Title: Caecal bile acids in male C57BL/6J mice after 3 days of high-fat diet versus chow

Young male C57BL/6J mice were fed a high-fat diet or standard chow for three days, and caecal content was analysed with a targeted bile acid LC-MS/MS panel. The panel covers liver-derived primary bile acids and their taurine conjugates, as well as secondary bile acids produced by gut bacteria. The mice were still growing during the experiment, so comparisons are made between age-matched groups.

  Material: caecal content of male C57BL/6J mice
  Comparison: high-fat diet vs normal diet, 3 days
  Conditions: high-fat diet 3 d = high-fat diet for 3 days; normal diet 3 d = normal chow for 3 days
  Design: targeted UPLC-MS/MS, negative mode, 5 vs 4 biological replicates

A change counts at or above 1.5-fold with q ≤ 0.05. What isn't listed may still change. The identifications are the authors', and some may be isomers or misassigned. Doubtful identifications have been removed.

Of 23 compounds tested, 14 were higher and none lower in “high-fat diet 3 d” than in “normal diet 3 d”.

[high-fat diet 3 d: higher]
Murocholic acid: 7.4-fold; Ursodeoxycholic acid: 6.3-fold; Tauro-alpha-muricholic acid: 6.3-fold; alpha-Muricholic acid: 5.5-fold; Deoxycholic acid: 5-fold; Hyodeoxycholic acid: 4.7-fold; Taurodeoxycholic acid: 4.4-fold; Chenodeoxycholic acid: 4.1-fold; Hyocholic acid: 3.8-fold; Taurocholic acid: 3.8-fold; Tauroursodeoxycholic acid: 3.4-fold; beta-Muricholic acid: 3.3-fold; Lithocholic acid: 2.6-fold; omega-Muricholic acid: 1.8-fold.

The rise is broad rather than confined to one pathway. It spans primary (cholic-derived, chenodeoxycholic and muricholic), taurine-conjugated and bacterial secondary bile acids such as deoxycholic, lithocholic and hyodeoxycholic acid, which points to a larger caecal bile acid pool overall.